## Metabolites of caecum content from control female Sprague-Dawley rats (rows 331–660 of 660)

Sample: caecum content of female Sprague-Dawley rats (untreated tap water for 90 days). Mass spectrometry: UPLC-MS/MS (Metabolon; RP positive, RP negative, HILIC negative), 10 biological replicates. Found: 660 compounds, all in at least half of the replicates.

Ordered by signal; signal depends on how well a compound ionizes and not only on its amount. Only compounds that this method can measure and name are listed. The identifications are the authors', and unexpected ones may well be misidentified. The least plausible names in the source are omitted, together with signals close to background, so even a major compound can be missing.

compound	seen in
2-Hydroxymyristic acid	10/10
Diaminopimelic acid	10/10
Cysteine	10/10
Nicotianamine	10/10
Valerylglycine	10/10
N6-Carboxymethyllysine	10/10
Tyramine	10/10
Stearoyl ethanolamide	10/10
2-Keto-3-deoxygluconic acid	9/10
3-Aminoisobutyric acid	10/10
Methyl phosphate	10/10
N-Formylanthranilic acid	10/10
4-Hydroxyphenylacetic acid	10/10
N-Acetylproline	10/10
PC 18:0_18:1	10/10
N-Acetylmethionine sulfoxide	10/10
N-Acetylneuraminic acid	10/10
3,5-Dihydroxyphenylpropionic acid	10/10
Picolinic acid	10/10
Hydroxystearic acid sulfate	8/10
2,3-Dihydroxyisovaleric acid	10/10
SPB 16:0;O2	10/10
Mannitol or Sorbitol	10/10
N6-Methyllysine	10/10
Nicotinamide	10/10
N-Acetylalanine	10/10
N-Acetylasparagine	10/10
Uric acid	10/10
2-Hydroxydecanedioic acid	10/10
3-Hydroxysebacic acid	10/10
Tetradecanedioic acid	10/10
Imidazolelactic acid	10/10
Tricarballylic acid	10/10
Leu-Gly	10/10
Homoserine	10/10
Taurocholenate sulfate	10/10
Pantethine	10/10
Bilirubin	10/10
N5-Acetylornithine	10/10
PE 16:0_20:4	10/10
12-Ketochenodeoxycholic acid	5/10
Eicosanedioic acid	10/10
FA 16:3	10/10
Deoxycholic acid sulfate	10/10
Glucosamine 6-phosphate	10/10
4-Amino-5-hydroxymethyl-2-methylpyrimidine	10/10
N-Formylmethionine	10/10
3-Hydroxyphenylacetic acid	10/10
Isocaproic acid	10/10
Tyrosol	10/10
Cer 18:2;O2/16:0	10/10
Nicotinamide riboside	10/10
N-Acetylserine	10/10
Imidazoleacetic acid	10/10
N6,N6-Dimethyllysine	9/10
5-Methyluridine	10/10
Methylmalonic acid	10/10
Xanthosine	10/10
Sphingadienine	10/10
N-Methylpipecolic acid	10/10
N-Acetyltaurine	10/10
3-Hydroxysuberic acid	10/10
3-Dehydrosphinganine	10/10
Acetylphosphate	8/10
Cer 18:1;O2/16:0;OH	10/10
Adipic acid	10/10
Methylguanidine	10/10
Cer 18:1;O2/18:0	10/10
CMP	10/10
myo-Inositol	10/10
N-Formylphenylalanine	10/10
Taurochenodeoxycholic acid	9/10
3-Hydroxyadipic acid	10/10
3-Methyl-2-oxovaleric acid	10/10
Trigonelline	10/10
Gly-Leu	10/10
LPA 16:0	8/10
CAR 18:1	10/10
Oleoylcholine	10/10
Sulfocholic acid	8/10
SPB 20:1;O2	10/10
N2-Acetyllysine	10/10
Acetylglycine	10/10
2-(4-Hydroxyphenyl)propionic acid	10/10
4-Hydroxyphenyllactic acid	10/10
Deoxyguanosine	10/10
6-Oxopiperidine-2-carboxylic acid	10/10
Argininic acid	10/10
Isovalerylglycine	10/10
N-Acetyl-1-methylhistidine	8/10
Palmitoylethanolamide	10/10
1-Pyrroline-5-carboxylic acid	10/10
PC 18:0_22:6	10/10
Indole-3-acetic acid	10/10
5-Hydroxylysine	10/10
Succinimide	10/10
1,5-Anhydroglucitol	10/10
Leu-Ala	10/10
N-Carboxymethylalanine	10/10
Allantoin	10/10
Glycerol 3-phosphate	10/10
Phenyllactic acid	10/10
Butyrylglycine	10/10
2,3-Dihydroxybutyric acid	10/10
4-Hydroxybenzaldehyde	10/10
LPC 20:4	10/10
LPA 18:0	9/10
Val-Gly	10/10
UMP	10/10
Digalactosylglycerol	10/10
N-Acetylglucosamine 6-sulfate	9/10
N-Glycolylneuraminic acid	10/10
4-Hydroxybutyric acid	9/10
8-Hydroxyoctanoic acid	10/10
Indolelactic acid	10/10
Ala-Leu	10/10
2'-O-Methylcytidine	10/10
beta-Guanidinopropionic acid	10/10
CAR 18:0	10/10
Taurocholic acid	10/10
3-(2-Hydroxyphenyl)propanoic acid	10/10
Pristanic acid	9/10
Pimelic acid	10/10
dTMP	10/10
PE P-16:0/20:4	10/10
Levulinic acid	10/10
2-Hydroxyisocaproic acid	10/10
N-Acetylisoputreanine	10/10
CAR 16:0	10/10
Tartaric acid	10/10
2-Hydroxyadipic acid	10/10
N-Acetylphenylalanine	10/10
FA 16:1;DC	10/10
Desaminotyrosine	10/10
Serotonin	10/10
Nicotinic acid mononucleotide	9/10
7,12-Diketolithocholic acid	10/10
Hydroxyundecanedioic acid	10/10
3beta-Hydroxy-5-cholestenoic acid	9/10
Hydroxytrimethyllysine	10/10
Riboflavin	10/10
Succinylcarnitine	10/10
N-Monomethylarginine	10/10
Arabitol or Xylitol	10/10
N6-Acetyllysine	10/10
PE 18:0_20:4	7/10
gamma-Glu-Leu	10/10
Mevalonic acid	10/10
5-Methylcytidine	8/10
PC 18:2_18:3	9/10
Phosphocholine	10/10
Trimethylamine N-oxide	10/10
Stachydrine	10/10
Enterodiol	10/10
FA 12:1;DC	10/10
Palmitoylcholine	10/10
Feruloylputrescine	10/10
N-Acetylcitrulline	10/10
PE P-18:0/18:2	6/10
Lys-Leu	10/10
PE 18:2_18:2	8/10
Quinolinic acid	10/10
N-Acetylleucine	10/10
Kynurenine	10/10
4-Methyl-5-thiazoleethanol	10/10
LPI 16:0	5/10
Propionylglutamine	10/10
Deoxycytidine	10/10
Glycitein	8/10
N-Butyrylleucine	10/10
CAR 18:3	10/10
N-Acetylisoleucine	10/10
N-Acetyltyrosine	10/10
N-Acetylvaline	10/10
PC 18:1_22:6	8/10
Isobutyrylglycine	10/10
Coprostanol	8/10
Gly-Ile	10/10
Ile-Gly	10/10
Dimethylmalonic acid	10/10
Thymidine sulfate	10/10
Homocitrulline	10/10
Tauroursodeoxycholic acid sulfate	10/10
2,3-Dihydroxy-2-methylbutanoic acid	10/10
2-Hydroxyheptanoic acid	10/10
dCMP	10/10
5-Methylcytosine	10/10
PC 16:0_18:0	10/10
Taurohyodeoxycholic acid	9/10
Anthranilic acid	10/10
Pantetheine	10/10
Gentisic acid	9/10
3-Hydroxydodecanoic acid	10/10
MGDG 16:0_18:2	10/10
Glycerophosphoserine	10/10
Pyruvic acid	10/10
N-Butyrylisoleucine	10/10
3'-AMP	6/10
Quinoline-4-carboxylic acid	10/10
3-Hydroxy-2-ethylpropionic acid	10/10
4-Acetamidobutanoic acid	10/10
gamma-Glu-Lys	10/10
Propionylglycine	10/10
dAMP	10/10
LPI 18:0	9/10
Galactosylhydroxylysine	10/10
Linoleoylglycine	9/10
4-Hydroxyphenylpyruvic acid	10/10
4-Hydroxybenzoic acid	7/10
2-Hydroxy-3-methylpentanoic acid	8/10
1-Methylhistamine	10/10
gamma-Glu-Ile	10/10
Guanidoacetic acid	10/10
3-Methyladipic acid	10/10
2-Oxoarginine	10/10
3-Hydroxyhexanoic acid	10/10
CAR 3:0	9/10
3'-UMP	6/10
Deoxyadenosine	7/10
Docosanedioic acid	10/10
Val-Gln	10/10
Tartronic acid	9/10
delta-Tocopherol	10/10
Phe-Gly	10/10
MGDG 18:2_18:2	10/10
Chiro-inositol	7/10
gamma-Glu-Thr	10/10
3-Amino-2-piperidone	10/10
2'-CMP or 3'-CMP	9/10
Heptadecanedioic acid	10/10
2-Hydroxylauric acid	10/10
Leu-Gln	9/10
3-Indoleglyoxylic acid	10/10
CAR 16:1	9/10
Mevalonolactone	7/10
2-Hydroxydecanoic acid	10/10
Adenosine 2',3'-cyclic phosphate	8/10
2',3'-Cyclic UMP	8/10
2',3'-Cyclic GMP	10/10
3-Phosphoglyceric acid	10/10
1-Methyladenosine	9/10
3-Ureidoisobutyric acid	10/10
Solanidine	9/10
N-Acetylhistamine	8/10
N-Acetyl-beta-alanine	8/10
Histamine	7/10
CAR 18:2	7/10
Soyasaponin I	9/10
Pro-Gly	8/10
Xanthurenic acid	10/10
2'-O-Methyluridine	10/10
Cytidylylcytidine	9/10
Phenylpyruvic acid	8/10
Cytidylyluridine	10/10
p-Cresol sulfate	10/10
Cys-Gly	6/10
N2,N6-Diacetyllysine	10/10
Thr-Phe	10/10
Sinapic acid	10/10
N6-Methyladenosine	8/10
Pterin	9/10
Syringic acid	10/10
Phe-Ala	10/10
N-Methylhydroxyproline	7/10
PI 16:0_18:2	8/10
N-Methyltryptophan	10/10
Adenylyladenosine	9/10
gamma-Glu-Val	7/10
Tauromuricholic acid	7/10
Ribitol	10/10
N1,N12-Diacetylspermine	7/10
Glycocholic acid	9/10
Uridylyl-(3'-5')-uridine	10/10
Cytidylyl-(3'-5')-adenosine	10/10
Apigenin	9/10
DG 18:2_18:2	6/10
N2,N5-Diacetylornithine	10/10
FMN	10/10
3-Hydroxydecanoic acid	8/10
Cysteic acid	10/10
Taurochenodeoxycholic acid 3-sulfate	6/10
Pyridoxamine 5'-phosphate	9/10
Uridylylcytidine	9/10
Adenylyl-(3'-5')-uridine	9/10
N-Methylleucine	7/10
N-Palmitoylglycine	5/10
N,N'-Diacetylchitobiose	7/10
CAR 3:0;DC	6/10
2-Hydroxy-4-(methylthio)butanoic acid	7/10
Coumestrol	9/10
Adenosine 2'-phosphate	9/10
FAD	8/10
gamma-Glu-Phe	10/10
3-Hydroxyhippuric acid	8/10
PI 16:0_18:1	6/10
Tauro-alpha-muricholic acid	6/10
epsilon-(gamma-Glutamyl)lysine	7/10
Hippuric acid	7/10
Carbamoylaspartic acid	8/10
Dihydrokaempferol	9/10
Ergothioneine	8/10
Adenylyl(3'-5')cytidine	8/10
gamma-Glu-Ser	8/10
N-Acetylhomocitrulline	6/10
Uridylyl-(3'-5')-guanosine	8/10
Pentonic acid	5/10
Uridylyl-(3'-5')-adenosine	8/10
3-Hydroxyoctanoic acid	5/10
Guanylylcytidine	7/10
CAR 18:1;DC	5/10
Thioproline	8/10
Glycerophosphoinositol	6/10
Salicyluric acid	9/10
Indole	7/10
Homoarginine	8/10
Sulfolithocholylglycine	5/10
Cytidine 2',3'-cyclic phosphate	5/10
N6-Carbamoylthreonyladenosine	7/10
gamma-Glu-Tyr	6/10
CAR 20:0	5/10
Equol sulfate	7/10
N-Acetylglucosaminylasparagine	5/10
Chrysoeriol	6/10
Agmatine	5/10
Adenylylguanosine	5/10
Phenylacetylglutamine	8/10
3-Hydroxydodecanedioic acid	5/10
Cystathionine	5/10
gamma-Glu-Gln	5/10
4-Ethylphenyl sulfate	5/10